**Metabolites detected by GC-MS in mouse brown adipocytes before and after norepinephrine**

Immortalized mouse brown preadipocytes were differentiated in culture and stimulated with norepinephrine, which acts through beta-adrenergic receptors to trigger lipolysis and thermogenesis, as happens during the non-shivering response to cold. Cells were quenched in cold methanol before stimulation and at several times up to a day afterwards. Extracts were silylated and analysed by gas chromatography-mass spectrometry with a targeted library, and this page lists the compounds named across all time points together.

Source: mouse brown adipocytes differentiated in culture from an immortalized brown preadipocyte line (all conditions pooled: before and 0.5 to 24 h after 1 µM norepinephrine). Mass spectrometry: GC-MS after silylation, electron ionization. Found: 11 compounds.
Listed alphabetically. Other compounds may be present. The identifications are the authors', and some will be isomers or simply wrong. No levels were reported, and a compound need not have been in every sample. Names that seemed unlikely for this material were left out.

1,5-Anhydroglucitol
2-Hydroxybutyric acid
3-Hydroxybutyric acid
Caprylic acid
Glycine
Lactic acid
Lysine
Malic acid
Pyruvic acid
Succinic acid
Threonic acid

The names cover glycolysis and its end products (pyruvate, lactate), TCA cycle intermediates (succinate, malate) and the ketone body 3-hydroxybutyrate. 1,5-Anhydroglucitol is not made by mouse cells and most likely comes from the serum in the culture medium.